## Brown adipose tissue lipids in mice on a high-saturated-fat versus a low-fat diet at room temperature

Mice kept at room temperature with free access to food were fed either a low-fat diet or a diet high in saturated fatty acids (SFA). Interscapular brown fat was then analysed by untargeted LC-MS/MS lipidomics. The high-SFA diet is the test group and the low-fat diet the reference.

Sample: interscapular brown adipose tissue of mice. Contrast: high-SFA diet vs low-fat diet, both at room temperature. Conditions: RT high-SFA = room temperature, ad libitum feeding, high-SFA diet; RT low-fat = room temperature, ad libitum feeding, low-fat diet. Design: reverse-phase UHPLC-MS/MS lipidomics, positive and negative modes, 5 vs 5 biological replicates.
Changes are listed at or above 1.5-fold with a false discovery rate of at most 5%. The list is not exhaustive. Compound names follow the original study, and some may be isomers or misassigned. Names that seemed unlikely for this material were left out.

Of 252 compounds tested, none was higher and 1 lower in “RT high-SFA” than in “RT low-fat”.

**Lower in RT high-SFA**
SM 41:1;O2: 1.7-fold, 5/5 agree.

Sphingomyelin SM 41:1;O2 was lower on the high-SFA diet, and few species passed the significance test, suggesting the brown fat lipidome is broadly similar on the two diets at room temperature.